PE 18:0_18:2

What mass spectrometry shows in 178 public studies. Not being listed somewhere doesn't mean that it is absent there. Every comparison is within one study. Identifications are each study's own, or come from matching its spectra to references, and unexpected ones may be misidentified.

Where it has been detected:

  liver (Mus musculus) — 18 studies
  blood serum (Mus musculus) — 16 studies
  blood plasma (Homo sapiens) — 11 studies
  blood serum (Homo sapiens) — 9 studies
  heart (Mus musculus) — 7 studies
  blood serum (Rattus norvegicus) — 6 studies
  feces (Mus musculus) — 4 studies
  blood plasma (Mus musculus) — 3 studies
  colon (Mus musculus) — 3 studies
  liver (Rattus norvegicus) — 3 studies
  root (Arabidopsis thaliana) — 2 studies
  shoot (Arabidopsis thaliana) — 2 studies
  blood serum (Gallus gallus) — 2 studies
  breast milk (Homo sapiens) — 2 studies
  intestinal contents (Larimichthys crocea) — 2 studies
  gastrocnemius muscle (Mus musculus) — 2 studies
  brain (Mus musculus) — 2 studies
  blood plasma (Rattus norvegicus) — 2 studies
  cecal content (Rattus norvegicus) — 2 studies
  forelimb (Ambystoma mexicanum) — 1 study
  whole organism (Aphis gossypii) — 1 study
  rosette (Arabidopsis thaliana) — 1 study
  blood serum (Bos taurus) — 1 study
  jejunal contents (Bos taurus) — 1 study
  seed (Camellia weiningensis) — 1 study
  cultured cells (Candida albicans) — 1 study
  blood plasma (Canis lupus familiaris) — 1 study
  lung (Canis lupus familiaris) — 1 study
  lung (Canis lupus familiaris with Toxocara canis) — 1 study
  blood serum (Capra hircus) — 1 study
  hindgut (Cyprinus carpio) — 1 study
  hindgut (Cyprinus carpio with Aeromonas hydrophila) — 1 study
  kidney marrow (Danio rerio) — 1 study
  head (Drosophila melanogaster) — 1 study
  whole body (Drosophila melanogaster) — 1 study
  liver (Eleutheronema tetradactylum) — 1 study
  brain (Eleutheronema tetradactylum) — 1 study
  intestine (Eleutheronema tetradactylum) — 1 study
  cecal contents (Gallus gallus) — 1 study
  Ect1/E6E7 cells (Homo sapiens) — 1 study
  liver (Homo sapiens) — 1 study
  HONE-1 cells (Homo sapiens) — 1 study
  CEM-T4 cells (Homo sapiens) — 1 study
  Jurkat cells (Homo sapiens) — 1 study
  MOLT-4 cells (Homo sapiens) — 1 study
  ED cells (Homo sapiens) — 1 study
  MT-4 cells (Homo sapiens) — 1 study
  TL-Om1 cells (Homo sapiens) — 1 study
  nasal lavage fluid (Homo sapiens) — 1 study
  HEK293T cells (Homo sapiens) — 1 study
  MDA-MB-231 cells (Homo sapiens) — 1 study
  Huh7 cells (Homo sapiens) — 1 study
  iPSC-derived brain organoids (Homo sapiens) — 1 study
  colorectal tumor (Homo sapiens) — 1 study
  breast cancer xenograft (Homo sapiens with Mus musculus) — 1 study
  breast cancer xenograft (Homo sapiens with Mus musculus with Gallus gallus) — 1 study
  HCT116 cells (Homo sapiens) — 1 study
  diabetic foot ulcer (Homo sapiens with Staphylococcus aureus) — 1 study
  NCI-H460 cells (Homo sapiens) — 1 study
  HEC-1-B cells (Homo sapiens) — 1 study
  left atrial appendage (Homo sapiens) — 1 study
  SK-OV-3 cells (Homo sapiens) — 1 study
  tear fluid (Homo sapiens) — 1 study
  feces (Homo sapiens) — 1 study
  seminal plasma (Homo sapiens) — 1 study
  N/TERT-1 cells (Homo sapiens) — 1 study
  A549 cells (Homo sapiens) — 1 study
  A549 cells (Homo sapiens with Alphainfluenzavirus influenzae) — 1 study
  786-O xenograft tumor (Homo sapiens with Mus musculus) — 1 study
  Hep3B cells (Homo sapiens) — 1 study
  cortical organoids (Homo sapiens) — 1 study
  SH-SY5Y cells (Homo sapiens) — 1 study
  gastric cancer cell lines (Homo sapiens) — 1 study
  breast (Homo sapiens) — 1 study
  bronchial epithelial lining fluid (Homo sapiens) — 1 study
  sputum (Homo sapiens) — 1 study
  saliva (Homo sapiens) — 1 study
  urine (Homo sapiens) — 1 study
  gingiva (Homo sapiens) — 1 study
  meningioma (Homo sapiens) — 1 study
  semen (Homo sapiens) — 1 study
  HepG2 cells (Homo sapiens) — 1 study
  regulatory T cells (Homo sapiens) — 1 study
  breast cancer cell lines (Homo sapiens) — 1 study
  larva (Lysiphlebia japonica) — 1 study
  pupa (Lysiphlebia japonica) — 1 study
  bone marrow-derived dendritic cells (Mus musculus) — 1 study
  EO771 cells (Mus musculus) — 1 study
  tumor-associated macrophages (Mus musculus) — 1 study
  cecal contents (Mus musculus) — 1 study
  skin wound (Mus musculus) — 1 study
  skin (Mus musculus) — 1 study
  inguinal white adipose tissue (Mus musculus) — 1 study
  tear fluid (Mus musculus) — 1 study
  colon contents (Mus musculus) — 1 study
  colon contents (Mus musculus with Toxoplasma gondii) — 1 study
  subcutaneous adipose tissue (Mus musculus) — 1 study
  epididymal white adipose tissue (Mus musculus) — 1 study
  skeletal muscle (Mus musculus) — 1 study
  visceral white adipose tissue (Mus musculus) — 1 study
  kidney (Mus musculus) — 1 study
  bone marrow-derived megakaryocytes (Mus musculus) — 1 study
  megakaryocytes (Mus musculus) — 1 study
  retina (Mus musculus) — 1 study
  longissimus dorsi muscle (Ovis aries) — 1 study
  rumen fluid (Ovis aries) — 1 study
  blood plasma (Ovis aries) — 1 study
  left ventricle (Papio anubis) — 1 study
  gill (Penaeus vannamei) — 1 study
  INS-1 cells (Rattus norvegicus) — 1 study
  cardiomyocytes (Rattus norvegicus) — 1 study
  oocytes (Sus scrofa) — 1 study
  backfat (Sus scrofa) — 1 study
  heart (Sus scrofa) — 1 study
  liver (Sus scrofa) — 1 study
  pupa (Telenomus remus) — 1 study
  larva (Tenebrio molitor) — 1 study
  bloodstream form (Trypanosoma brucei) — 1 study
  berry (Vitis vinifera) — 1 study
  pasture forage (microbial community) — 1 study

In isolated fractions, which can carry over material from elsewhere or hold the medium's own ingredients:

  flight muscle, mitochondria (Drosophila melanogaster) — 1 study
  fruit, extracellular vesicles (Hippophae rhamnoides) — 1 study
  Huh7 cells, Golgi apparatus (Homo sapiens) — 1 study
  adipocytes, culture medium (Homo sapiens) — 1 study
  brain, crude synaptosomal fraction (Rattus norvegicus) — 1 study
  brain, synaptosomes (Rattus norvegicus) — 1 study
  brain, synaptic junctions (Rattus norvegicus) — 1 study

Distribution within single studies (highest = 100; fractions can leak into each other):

  Rattus norvegicus: fractions of brain: crude synaptosomal fraction 100, synaptic junctions 52, synaptosomes 38

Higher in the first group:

  ApcMin/+ vs wild type, both on a high-fat diet [blood serum of male mice on a 60% high-fat diet]: 1.5x (n=6)
  high-fat diet vs standard diet, wild type [blood serum of adult male C57BL/6J mice]: 1.9x (n=4)
  fatal vs asymptomatic COVID-19 [serum of adult COVID-19 patients without major comorbidities]: 1.9x (n=16)
  blueberry anthocyanins (200 mg/kg) vs no anthocyanins, both after 14 Gy abdominal irradiation [colon tissue of male C57BL/6J mice]: 3.6x (n=6)
  palmitoleic acid (5 µM, 2 days) vs DMSO [mouse EO771 breast cancer cells]: 2.2x (n=3)
  four weeks of swimming exercise vs sedentary [heart tissue of C57BL/6J mice]: 1.6x (n=5)
  IDH1 overexpression vs empty vector [human nasopharyngeal carcinoma HONE-1 cells]: 1.5x (n=6)
  tetracycline vs saline [liver of male ICR mice]: 1.5x (n=7)
  Triacsin C vs DMSO vehicle, both 7 days with thrombopoietin [megakaryocytes from bone marrow of C57BL/6J mice]: 2.7x (n=3)
  tunicamycin (100 ng/ml) vs DMSO, wild type [roots of 14-day-old Arabidopsis thaliana seedlings grown in vitro]: 3.7x (n=6)
  tunicamycin (100 ng/ml) vs DMSO, ire1a ire1b double mutant [roots of 14-day-old Arabidopsis thaliana seedlings grown in vitro]: 4.6x (n=6)
  tunicamycin (100 ng/ml) vs DMSO, IRE1A-complemented double mutant [roots of 14-day-old Arabidopsis thaliana seedlings grown in vitro]: 2.5x (n=6)
  high light vs control light, 48 h [leaf rosettes of soil-grown Arabidopsis thaliana Columbia plants]: 2.3x (n=3)
  high-fat diet vs standard diet, wild type [skeletal muscle of adult male C57BL/6J mice]: 1.8x (n=5)
  high-fat diet vs standard diet, NQO1 transgenic [skeletal muscle of adult male C57BL/6J mice]: 2x (n=5)
  high sugar diet (7 days) vs control diet, both refed with glucose [bodies (thorax and abdomen) of adult male Drosophila melanogaster (w1118CS)]: 1.6x (n=5)

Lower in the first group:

  spontaneously hypertensive rats vs Wistar-Kyoto rats [blood plasma of 40-week-old rats]: 1.7x (n=6)
  500 µM eflornithine (24 h) vs untreated [cultured bloodstream-form Trypanosoma brucei strain 427 cells]: 3x (n=3)
  day 7 vs day 1 of megakaryocyte differentiation [megakaryocytes differentiated in culture with thrombopoietin from bone marrow cells of C57BL/6J mice]: 3x (n=3)
  14 Gy abdominal irradiation (3.5 days) vs sham irradiation [colon tissue of male C57BL/6J mice]: 3.7x (n=6)
  TOFA (8 h) vs DMSO [SV40 large T-immortalized mouse embryonic fibroblasts]: 1.7x (n=3)
  TOFA plus erastin vs erastin alone (8 h) [SV40 large T-immortalized mouse embryonic fibroblasts]: 1.7x (n=3)
  high-fat diet vs normal control chow [kidneys of 8-month-old female C57BL/6J mice]: 2.2x (n=3)
  methionine-choline deficient diet vs control diet [liver of mice]: 2.3x (n=6)
  day 7 thrombopoietin culture vs freshly isolated day 0 [megakaryocytes from bone marrow of C57BL/6J mice]: 2.7x (n=3)

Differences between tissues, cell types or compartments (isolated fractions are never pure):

  synaptosomes vs crude synaptosomal fraction (P2) [Rattus norvegicus brain]: 2x lower (n=8)